# Lactic acid exposure and metabolites in expanded human T cells (negative-ion LC-MS)

Activated human T cells, expanded from peripheral blood mononuclear cells, were cultured for 12 days either in control medium or in medium containing 10 mM lactic acid. The lactic acid acidifies the medium, mimicking the acidic tumour microenvironment. The study's premise is that prolonged acidosis reshapes T cell metabolism, particularly the methionine cycle and glycolysis, and favours a less differentiated, stem-like memory state.

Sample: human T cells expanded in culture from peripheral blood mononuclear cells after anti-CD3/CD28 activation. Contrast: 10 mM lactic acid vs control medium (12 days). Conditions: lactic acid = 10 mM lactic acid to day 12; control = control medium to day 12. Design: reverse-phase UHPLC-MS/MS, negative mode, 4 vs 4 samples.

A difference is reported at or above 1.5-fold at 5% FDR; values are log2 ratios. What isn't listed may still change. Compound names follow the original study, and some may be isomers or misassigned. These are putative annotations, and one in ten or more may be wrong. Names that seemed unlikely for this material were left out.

Of 88 compounds tested, 21 were higher and 14 lower in “lactic acid” than in “control”.

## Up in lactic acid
  Phosphoethanolamine [+3.3, 4/4 agree]
  ADP-ribose [+3.1, 4/4 agree]
  2-Hydroxybutyric acid [+2.5, 4/4 agree]
  GTP [+1.9, 4/4 agree]
  FA 22:5 [+1.8, 4/4 agree]
  Uridine [+1.4, 4/4 agree]
  13-HODE [+1.3, 4/4 agree]
  N-Acetylglucosamine [+1.2, 4/4 agree]
  LPC 18:0 [+1.2, 4/4 agree]
  Adrenic acid [+1.1, 4/4 agree]
  N-Acetylaspartic acid [+1.1, 4/4 agree]
  FAD [+1.0, 4/4 agree]
  Serine [+0.9, 4/4 agree]
  AICAR [+0.8, 4/4 agree]
  Docosahexaenoic acid [+0.8, 4/4 agree]
  LPE 22:6 [+0.8, 4/4 agree]
  Guanosine [+0.6, 4/4 agree]
  Glycerol 3-phosphate [+0.6, 4/4 agree]
  Aspartic acid [+0.6, 4/4 agree]
  LPE 18:0 [+0.6, 4/4 agree]
  LPC 16:0 [+0.6, 4/4 agree]

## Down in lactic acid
  Orotic acid [-5.1, 4/4 agree]
  5'-Methylthioadenosine [-1.8, 4/4 agree]
  LPC 14:0 [-1.7, 4/4 agree]
  Argininosuccinic acid [-1.7, 4/4 agree]
  PC 16:0_16:1 [-1.6, 4/4 agree]
  Isocitric acid [-1.2, 4/4 agree]
  Citric acid [-0.9, 4/4 agree]
  Methionine [-0.9, 4/4 agree]
  3-Phosphoglyceric acid [-0.9, 4/4 agree]
  LPC 16:1 [-0.9, 4/4 agree]
  Sedoheptulose 7-phosphate [-0.8, 4/4 agree]
  Glucose 6-phosphate [-0.7, 4/4 agree]
  Thymidine [-0.7, 4/4 agree]
  Arginine [-0.7, 4/4 agree]

Lactic acid-exposed cells have lower methionine and 5'-methylthioadenosine and higher serine. Glycolytic and pentose phosphate intermediates are also lower, including glucose 6-phosphate, 3-phosphoglyceric acid and sedoheptulose 7-phosphate. Orotic acid, an intermediate of de novo pyrimidine synthesis, shows the largest drop, which may partly reflect slower proliferation in acidic culture.